**Vitexin**

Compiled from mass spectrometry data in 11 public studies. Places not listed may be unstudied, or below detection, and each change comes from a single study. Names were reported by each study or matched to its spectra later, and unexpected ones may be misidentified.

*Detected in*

* leaf (Camellia sinensis): 2 studies
* leaf (Arrhenatherum elatius): 1 study
* grain (Avena sativa): 1 study
* inflorescence (Cannabis sativa): 1 study
* leaf (Chimonobambusa quadrangularis): 1 study
* leaf (Festuca rubra): 1 study
* leaf (Knautia arvensis): 1 study
* leaf (Ranunculus acris): 1 study
* shoot (Secale cereale): 1 study
* seed (Sorghum bicolor): 1 study
* leaf (Trisetum flavescens): 1 study
* ear (Triticum aestivum): 1 study
* pasture forage (microbial community): 1 study

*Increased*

* var. bilobata vs var. deltoidea, both from Kuala Terengganu, in leaves of Ficus deltoidea plants: 3.6x (n=6)

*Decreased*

* divergent bilobata accession vs typical var. bilobata, both from Kuala Terengganu, in leaves of Ficus deltoidea plants: 12x (n=6)
* var. trengganuensis vs var. deltoidea, both from Batu Pahat, in leaves of Ficus deltoidea plants: 9.9x (n=5)